== Phosphatidylethanolamines and fatty acids in Golgi and ER fractions of U251 glioma cells expressing wild-type or mutant IDH1, with or without AGI5198 ==

Human U251 glioma cells were engineered to express mutant IDH1 (R132H or R132C), which produces the oncometabolite D-2-hydroxyglutarate, and were compared with wild-type cells. Golgi- and endoplasmic reticulum-enriched fractions were isolated with commercial enrichment kits, and some mutant cultures were treated with AGI5198, an inhibitor of mutant IDH1, or with DMSO vehicle. Lipids were extracted and measured by reversed-phase LC-MS in negative ion mode.

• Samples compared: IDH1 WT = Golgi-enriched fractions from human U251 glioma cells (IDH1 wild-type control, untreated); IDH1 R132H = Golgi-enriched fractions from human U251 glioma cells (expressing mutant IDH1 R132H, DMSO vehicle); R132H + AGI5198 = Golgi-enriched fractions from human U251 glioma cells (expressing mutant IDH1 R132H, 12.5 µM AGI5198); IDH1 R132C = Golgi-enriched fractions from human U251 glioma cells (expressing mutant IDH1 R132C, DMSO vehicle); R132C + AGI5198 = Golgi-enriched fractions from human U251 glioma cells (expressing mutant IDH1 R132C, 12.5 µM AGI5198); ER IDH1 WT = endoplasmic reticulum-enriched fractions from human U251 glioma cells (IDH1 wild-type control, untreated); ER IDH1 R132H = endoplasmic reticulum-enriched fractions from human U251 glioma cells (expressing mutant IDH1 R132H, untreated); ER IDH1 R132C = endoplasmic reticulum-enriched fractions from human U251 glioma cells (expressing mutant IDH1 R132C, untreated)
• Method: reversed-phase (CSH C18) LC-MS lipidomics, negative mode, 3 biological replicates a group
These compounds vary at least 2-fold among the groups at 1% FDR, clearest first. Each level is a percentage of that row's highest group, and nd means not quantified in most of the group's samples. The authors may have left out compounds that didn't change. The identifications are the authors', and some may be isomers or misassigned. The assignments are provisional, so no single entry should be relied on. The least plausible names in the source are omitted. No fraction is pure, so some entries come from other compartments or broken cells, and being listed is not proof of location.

name	IDH1 WT	IDH1 R132H	R132H + AGI5198	IDH1 R132C	R132C + AGI5198	ER IDH1 WT	ER IDH1 R132H	ER IDH1 R132C
LPE P-16:0	28	88	100	27	57	12	75	49
PE 16:1_18:1	100	51	74	76	88	22	44	29
PE 18:1_20:4	100	61	100	88	93	23	56	29
LPE 18:0	31	49	70	32	54	58	100	99
LPE P-18:0	30	52	56	32	51	41	80	100
LPE 18:1	34	83	100	46	72	43	84	92
PE 16:1_18:0	100	94	93	82	64	35	46	39
EPA	61	90	100	64	60	51	46	36
FA 22:5	52	94	96	65	100	49	91	53

In Golgi fractions, PE 16:1_18:1 and PE 18:1_20:4 peak in wild-type cells, are lower in R132H cells and recover partly (PE 16:1_18:1) or fully (PE 18:1_20:4) under AGI5198. In the ER fractions the same two species are higher in R132H than in wild-type cells, while lysophosphatidylethanolamines such as LPE 18:0 and LPE P-18:0 reach their highest levels in ER fractions. The fractions come from enrichment kits and are not pure organelles, and the wild-type Golgi group was untreated while the mutant groups received DMSO or inhibitor.